Plasma metabolites in persistent versus paroxysmal atrial fibrillation in human patients

Plasma was drawn from hospitalized patients with atrial fibrillation at two Chinese hospitals. None had taken anticoagulants in the preceding week. Patients were classed as having paroxysmal atrial fibrillation, where episodes stop on their own, or persistent atrial fibrillation, where the arrhythmia lasts longer and usually needs intervention to end. A targeted panel of a few hundred small molecules was measured by UPLC-MS/MS after 3-nitrophenylhydrazine derivatization, and quantified against calibration standards.

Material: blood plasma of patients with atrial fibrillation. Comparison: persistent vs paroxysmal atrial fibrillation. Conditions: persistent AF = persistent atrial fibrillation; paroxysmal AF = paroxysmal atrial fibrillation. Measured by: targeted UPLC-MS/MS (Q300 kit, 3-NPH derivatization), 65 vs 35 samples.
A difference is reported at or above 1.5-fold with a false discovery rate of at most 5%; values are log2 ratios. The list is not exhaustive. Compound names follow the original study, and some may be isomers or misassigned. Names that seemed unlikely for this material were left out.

Of 177 compounds compared, 2 were higher and none lower in “persistent AF” than in “paroxysmal AF”.

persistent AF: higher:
Glycochenodeoxycholic acid 3-sulfate [+1.3, 48/65 agree, q=0.004]
Citramalic acid [+0.7, 54/61 agree, q=0.01]

Two compounds are listed as higher in persistent disease: the sulfated conjugated bile acid glycochenodeoxycholic acid 3-sulfate, and citramalic acid. This is a cross-sectional comparison of patients. Medications and kidney or liver function were not accounted for, so the differences may reflect comorbidity or treatment rather than the arrhythmia subtype itself.